Polar metabolites detected by HILIC mass spectrometry in blood plasma of extremely premature human infants

Lithium-heparin plasma was obtained during routine clinical blood sampling from infants born before 28 weeks of gestation, with and without severe brain injury, at time points from day 3 of life to term-equivalent age. All infants received a Bifidobacterium and Lactobacillus probiotic and pasteurized human milk. Extracts were analysed by untargeted hydrophilic interaction liquid chromatography coupled to high-resolution mass spectrometry, which favours small polar compounds.

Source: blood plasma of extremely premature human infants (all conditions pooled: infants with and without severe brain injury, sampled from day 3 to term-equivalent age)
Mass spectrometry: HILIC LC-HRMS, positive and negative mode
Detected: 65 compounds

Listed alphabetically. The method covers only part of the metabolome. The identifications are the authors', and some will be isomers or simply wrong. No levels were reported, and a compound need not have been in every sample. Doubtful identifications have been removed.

2-Aminoadipic acid
2-Oxoglutaric acid
3-Methyl-2-oxobutanoic acid
Adenine
Adenosine
Alanine
Arginine
Asparagine
Aspartic acid
Biotin
CAR 3:0
Carnitine
Choline
cis-Aconitic acid
Citrulline
Cystine
Cytidine
Cytosine
Deoxyuridine
Dihydroxyisovaleric acid
Erythritol
Fluconazole
GABA
Galactitol
Gluconic acid
Glutamic acid
Glutamine
Glycine
Glyoxylic acid
Guanidoacetic acid
Guanine
Guanosine
Homoserine
Hydroxyglutaric acid
Hydroxyproline
Inosine
Inositol
Kynurenine
Leucine
Lysine
Malic acid
Melatonin
Methionine
Methionine sulfone
Methyl-2-oxovaleric acid
Methylcytidine
Mevalonic acid
Nicotinamide
Ornithine
Phenylalanine
Proline
Pyruvic acid
Sarcosine
Serine
Succinic acid
Taurine
Threonine
Thymidine
Thymine
Trimethylamine N-oxide
Tryptophan
Tyrosine
Uracil
Uridine
Xanthine

Most identifications are amino acids, nucleosides and nucleobases, tricarboxylic acid cycle intermediates, carnitines and polyols such as inositol, erythritol and galactitol. Trimethylamine N-oxide, which the liver forms from trimethylamine released by gut microbes from dietary choline and carnitine, was also detected. Fluconazole is an antifungal drug rather than an endogenous metabolite and reflects medication given to the infants.